TG 53:6

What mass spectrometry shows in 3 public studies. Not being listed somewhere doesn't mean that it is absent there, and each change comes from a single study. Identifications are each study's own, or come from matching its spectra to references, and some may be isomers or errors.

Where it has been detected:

adult (Caenorhabditis elegans): 1 study
breast milk (Homo sapiens): 1 study
ovary (Mytilus edulis): 1 study
testis (Mytilus edulis): 1 study

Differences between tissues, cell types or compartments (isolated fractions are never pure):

Mytilus edulis; ovary vs testis: 3.7-fold higher (n=43)